Metabolites in culture supernatant of wild-type Saccharomyces cerevisiae CEN.PK grown on glucose minimal medium

Wild-type laboratory yeast of the CEN.PK background was grown in defined minimal medium with 2% glucose and sampled in mid-exponential growth. The cell-free supernatant was analysed by targeted GC-MS after methoximation and trimethylsilylation. It is the reference strain for a set of engineered dicarboxylic acid producers.

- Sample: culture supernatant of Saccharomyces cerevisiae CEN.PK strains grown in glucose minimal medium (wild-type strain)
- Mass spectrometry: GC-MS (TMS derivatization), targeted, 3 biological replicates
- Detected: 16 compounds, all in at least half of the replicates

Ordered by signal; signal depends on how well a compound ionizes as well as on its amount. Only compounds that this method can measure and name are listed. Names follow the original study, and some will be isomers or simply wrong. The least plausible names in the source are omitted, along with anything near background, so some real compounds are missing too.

- Glucose
- Glycine
- Inositol
- Lactic acid
- Putrescine
- Palmitic acid
- 2-Hydroxyglutaric acid
- Pyroglutamic acid
- Stearic acid
- Glycerol
- Glyceric acid
- Ornithine: detected in 2 of 3
- Serine: detected in 2 of 3
- 2-Oxoglutaric acid: detected in 2 of 3
- Oleic acid
- Fumaric acid: detected in 2 of 3

Residual glucose from the medium ranks far above every other compound. The other signals are small organic acids, amino acids and derivatives, polyols and long-chain fatty acids, consistent with secreted or released yeast metabolites.